Title: Gallic acid

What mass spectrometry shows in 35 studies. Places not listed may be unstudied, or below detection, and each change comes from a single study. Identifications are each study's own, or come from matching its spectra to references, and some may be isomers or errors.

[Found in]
- wine (Vitis vinifera) | 3 studies
- leaf (Camellia sinensis) | 2 studies
- fruit and vegetable juice (Malus domestica with Brassica oleracea with Rubus fruticosus with Citrus aurantiifolia with Zingiber officinale) | 2 studies
- berry (Vitis vinifera) | 2 studies
- bark (Acacia mearnsii) | 1 study
- tea infusion (Camellia sinensis) | 1 study
- leaf (Epimedium brevicornu) | 1 study
- leaf (Epimedium brevicornu with Aspergillus cristatus) | 1 study
- root (Fragaria x ananassa) | 1 study
- leaf (Geranium pratense) | 1 study
- fine root (Geranium pratense) | 1 study
- leaf (Ginkgo biloba) | 1 study
- root (Gossypium hirsutum) | 1 study
- feces (Homo sapiens) | 1 study
- flower (Kalanchoe fedtschenkoi) | 1 study
- shoot tip (Kalanchoe fedtschenkoi) | 1 study
- root tip (Kalanchoe fedtschenkoi) | 1 study
- stem (Kalanchoe fedtschenkoi) | 1 study
- feces (Mus musculus) | 1 study
- colon contents (Mus musculus) | 1 study
- leaf (Nicotiana tabacum) | 1 study
- stem (Prunus mume) | 1 study
- stem (Prunus mume with Prunus persica) | 1 study
- fruit peel (Punica granatum) | 1 study
- callus (Rhododendron bailiense) | 1 study
- berry (Ribes nigrum) | 1 study
- bark (Salix integra) | 1 study
- bark (Salix miyabeana) | 1 study
- flower (Salix songarica) | 1 study
- leaf (Salix songarica) | 1 study
- bark (Salix × jiangsuensis) | 1 study
- leaf (Tetracera poggei) | 1 study
- seed (Ulmus parvifolia) | 1 study
- grape juice (Vitis labrusca) | 1 study
- cane (Vitis vinifera) | 1 study

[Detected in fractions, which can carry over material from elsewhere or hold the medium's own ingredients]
- cell suspension culture, soluble fraction (Arabidopsis thaliana) | 1 study
- root exudate, root exudates (Zostera marina) | 1 study
- root exudate, root exudates (Zostera marina with Sulfitobacter alexandrii) | 1 study

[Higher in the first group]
- 24 °C vs 18 °C, both under natural long day, in ripe berries of blackcurrant (Ribes nigrum cv. Narve Viking): 2.2× (n=4)
- outdoor ambient vs phytotron natural long day at 18 °C, in ripe berries of blackcurrant (Ribes nigrum cv. Narve Viking): 2× (n=4)
- 6 months vs 0 months of storage at 2 °C, cultivar Yanlong, in kernels of Chinese chestnut (Castanea mollissima) nuts stored at 2 °C: quantified only in Yanlong 6 months (n=3)
- 6 months vs 0 months of storage at 2 °C, cultivar Yanshanzaofeng, in kernels of Chinese chestnut (Castanea mollissima) nuts stored at 2 °C: quantified only in Yanshanzaofeng 6 months (n=3)

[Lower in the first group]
- light (14 h light/10 h dark, 40 days) vs continuous darkness, in seedling-derived callus of Rhododendron bailiense: 6.3× (n=6)
- 90 vs 30 days after pollination, in exocarp of developing Juglans mandshurica fruit: 3× (n=3)
- after vs before solid-state fermentation with Aspergillus cristatus, in Epimedium brevicornu leaf material for solid-state fermentation: 3.8× (n=3)

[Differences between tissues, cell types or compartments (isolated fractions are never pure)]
- leaf vs fine root, in Galium mollugo: 3.6× higher (n=17)
- leaf vs fine root, in Knautia arvensis: 8.2× higher (n=24)
- leaf vs fine root, in Lathyrus pratensis: 4.5× higher (n=27)
- leaf vs fine root, in Lotus corniculatus: 2.6× higher (n=22); this study has 8 more such comparisons
- root tip vs mature leaf, in Kalanchoe fedtschenkoi: 2.8× higher (n=3)
- stem vs mature leaf, in Kalanchoe fedtschenkoi: 8.2× higher (n=3)